Antimony-exposed versus untreated axenic Leishmania lainsoni amastigotes: polar metabolites

Axenic amastigotes of an EGFP-tagged Leishmania lainsoni clone were exposed for 48 h to potassium antimonyl tartrate, the trivalent active form of antimonial drugs, at a dose that induces quiescence. They were compared with untreated proliferating amastigotes grown in the same acidic medium at 34 °C, extracting equal cell numbers for LC-MS.

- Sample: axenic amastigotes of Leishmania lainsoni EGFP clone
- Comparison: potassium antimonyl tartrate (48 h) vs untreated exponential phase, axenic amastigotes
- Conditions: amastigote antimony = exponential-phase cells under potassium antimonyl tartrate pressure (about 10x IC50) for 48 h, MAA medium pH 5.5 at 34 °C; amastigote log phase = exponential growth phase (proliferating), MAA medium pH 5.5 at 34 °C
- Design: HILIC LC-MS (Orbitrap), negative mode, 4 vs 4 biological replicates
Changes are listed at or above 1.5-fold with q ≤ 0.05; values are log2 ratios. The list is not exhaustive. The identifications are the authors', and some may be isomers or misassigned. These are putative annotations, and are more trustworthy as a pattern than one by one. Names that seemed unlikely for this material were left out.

Of 10 compounds compared, 1 was higher and 4 lower in “amastigote antimony” than in “amastigote log phase”.

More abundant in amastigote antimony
Ribose 5-phosphate: +2.7, 4/4 agree, q=0.001.

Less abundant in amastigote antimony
Taurine: -2.7, 4/4 agree, q=0.0007; UMP: -2.5, 4/4 agree, q=0.002; Allantoin: -1.5, 4/4 agree, q=0.001; Ribose: -0.8, 4/4 agree, q=0.02.

Ribose 5-phosphate, a pentose phosphate pathway intermediate, rises. Taurine, UMP, allantoin and free ribose decrease.